Polar metabolites in mouse liver after ischemia-reperfusion (HILIC, negative ion mode)

Livers of wild-type mice were collected after surgically induced hepatic ischemia-reperfusion, in which blood flow to part of the liver is clamped and then restored. This injury models a complication of liver transplantation and resection and involves oxidative stress, inflammation and ferroptotic cell death. Polar metabolites were extracted from whole liver tissue and profiled by hydrophilic-interaction chromatography with negative-mode mass spectrometry.

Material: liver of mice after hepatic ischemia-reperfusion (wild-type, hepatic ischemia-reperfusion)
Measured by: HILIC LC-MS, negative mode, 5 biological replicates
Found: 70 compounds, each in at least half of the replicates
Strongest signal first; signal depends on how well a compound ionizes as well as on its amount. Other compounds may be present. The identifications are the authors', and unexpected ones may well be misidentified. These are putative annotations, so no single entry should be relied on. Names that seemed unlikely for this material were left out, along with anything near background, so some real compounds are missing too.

Uracil
Taurine
Malic acid
Allantoin
Ribose
Palmitic acid
Phosphate
Aspartic acid
Proline
Threonine
Palmitoleic acid
Serine
2-Hydroxybutyric acid
Tyrosine
Glutaric acid
Pyroglutamic acid
3-Hydroxybutyric acid
Pyruvic acid
Uridine
Pantothenic acid
Glucose
Gluconic acid
Glycine
Tryptophan
2-Aminobutyric acid
Inosine
Indoxyl sulfate
myo-Inositol
Isovalerylglycine
Glucuronic acid
Glyceric acid
Glycerophosphoethanolamine
Myristic acid
Succinic acid
Glycerol 3-phosphate
Pseudouridine
Phosphoethanolamine
2-Hydroxyisocaproic acid
Kynurenic acid
Galactose 1-phosphate
N-Acetylglucosamine 6-phosphate
Isobutyrylglycine
Fructose
Xanthosine
3-Methyl-2-oxovaleric acid
Histidine
2-Hydroxyglutaric acid
Pentadecanoic acid
3-Ureidopropionic acid
ADMA
Ribose 1-phosphate
Caproic acid
Lauric acid
Gly-Asp
Biopterin
Kynurenine
Caprylic acid
Uric acid
Urocanic acid
N-Acetylglutamine
Gly-Leu
Erythrose 4-phosphate
3-Phosphoglyceric acid
N6-Acetyllysine
Phosphoserine
6-Phosphogluconic acid
Phosphoenolpyruvic acid
Ala-Leu
Glu-Ala
2,3-Bisphosphoglyceric acid

Taurine, a major hepatic sulfur metabolite used in bile acid conjugation, ranks near the top alongside the TCA intermediate malate and the purine breakdown product allantoin. Glycolytic and pentose phosphate intermediates such as 3-phosphoglycerate, phosphoenolpyruvate and 6-phosphogluconate sit low, as expected for labile phosphorylated species. Indoxyl sulfate is made in the liver from indole that gut bacteria produce and that arrives through the portal blood.